PC 37:4

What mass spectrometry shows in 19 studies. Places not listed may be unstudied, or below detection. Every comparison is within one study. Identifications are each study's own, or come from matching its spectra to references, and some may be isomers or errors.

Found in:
blood plasma (Homo sapiens) [6 studies]
liver (Mus musculus) [4 studies]
blood serum (Homo sapiens) [2 studies]
heart (Mus musculus) [2 studies]
wing (Bombyx mori) [1 study]
young adult (Caenorhabditis elegans) [1 study]
peripheral blood mononuclear cells (Homo sapiens) [1 study]
gastrocnemius muscle (Mus musculus) [1 study]
blood plasma (Mus musculus) [1 study]

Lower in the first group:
hepatocyte PGC-1α4 overexpression vs Alb-Cre control, females on MASLD diet — liver of female mice fed a high-fat, high-fructose, cholesterol-rich diet — 1.6× (n=10)